== His-Glu ==

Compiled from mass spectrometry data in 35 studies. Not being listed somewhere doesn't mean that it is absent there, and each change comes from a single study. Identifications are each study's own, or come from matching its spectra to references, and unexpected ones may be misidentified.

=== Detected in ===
- liver (Mus musculus): 4 studies
- feces (Mus musculus): 4 studies
- liver (Eleutheronema tetradactylum): 2 studies
- feces (Homo sapiens): 2 studies
- intestinal contents (Larimichthys crocea): 2 studies
- colon contents (Mus musculus): 2 studies
- cultured cells (Aeromonas veronii): 1 study
- whole body (Anopheles coluzzii with Plasmodium falciparum): 1 study
- midgut (Bombyx mori): 1 study
- jejunal contents (Bos taurus): 1 study
- hindgut (Cyprinus carpio): 1 study
- hindgut (Cyprinus carpio with Aeromonas hydrophila): 1 study
- intestinal contents (Cyprinus carpio): 1 study
- brain (Eleutheronema tetradactylum): 1 study
- jejunal contents (Gallus gallus): 1 study
- stomach (Homo sapiens): 1 study
- saliva (Homo sapiens): 1 study
- tear fluid (Homo sapiens): 1 study
- cultured cells (Komagataella phaffii): 1 study
- blood serum (Mus musculus): 1 study
- cecal contents (Mus musculus): 1 study
- tumor-associated macrophages (Mus musculus): 1 study
- blood plasma (Mus musculus): 1 study
- intestinal contents (Mus musculus): 1 study
- intestinal contents (Mus musculus with Escherichia coli): 1 study
- stomach (Mus musculus): 1 study
- cecal contents (Rattus norvegicus): 1 study
- cultured cells (Saccharomyces cerevisiae): 1 study

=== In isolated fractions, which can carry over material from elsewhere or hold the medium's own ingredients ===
- cultured cells, extracellular vesicles (Alicyclobacillus acidoterrestris): 1 study